# Metabolites in leaves of field-grown hoary plantain (Plantago media) from a grassland biodiversity experiment

Leaves of hoary plantain, a rosette-forming grassland herb of calcareous meadows, were collected at peak biomass in May from plots of a long-running grassland biodiversity experiment in Germany. The plots differ in how many plant species grow together. Freeze-dried leaves were extracted in aqueous methanol and profiled by untargeted reversed-phase LC-MS in positive ion mode, with compound names assigned computationally from fragmentation spectra.

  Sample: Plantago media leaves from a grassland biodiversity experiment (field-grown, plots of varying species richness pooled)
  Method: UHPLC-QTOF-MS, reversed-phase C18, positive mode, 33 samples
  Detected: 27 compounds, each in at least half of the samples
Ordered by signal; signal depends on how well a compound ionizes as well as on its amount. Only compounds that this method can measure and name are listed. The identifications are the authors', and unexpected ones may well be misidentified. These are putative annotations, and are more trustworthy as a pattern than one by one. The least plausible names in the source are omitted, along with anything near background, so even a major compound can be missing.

1. Oleanolic acid
2. Vanillic acid
3. LPC 16:0
4. LPE 18:2
5. LPC 18:3
6. Glutamic acid | detected in 32 of 33
7. 13-HOTrE
8. LPE 18:3
9. Sinapic acid | detected in 32 of 33
10. LPE 16:0
11. Adenine
12. Aspartic acid
13. Chrysoeriol
14. Ferulic acid | detected in 32 of 33
15. Tyrosine
16. 3-O-Feruloylquinic acid
17. Roseoside
18. Phenylacetic acid | detected in 32 of 33
19. MGMG 18:2 | detected in 23 of 33
20. LPE 18:0
21. 1-O-Sinapoylglucose | detected in 28 of 33
22. LPE 18:1 | detected in 32 of 33
23. Sinapoyl glucoside | detected in 22 of 33
24. Vanillin | detected in 27 of 33
25. Plantamajoside | detected in 17 of 33
26. Pyridoxine | detected in 18 of 33
27. Ile-Pro | detected in 29 of 33

Oleanolic acid tops the list, followed by vanillic acid and the methoxylated flavone chrysoeriol. Hydroxycinnamates such as sinapic and ferulic acids and their esters are present, as is plantamajoside, a phenylethanoid glycoside typical of Plantago.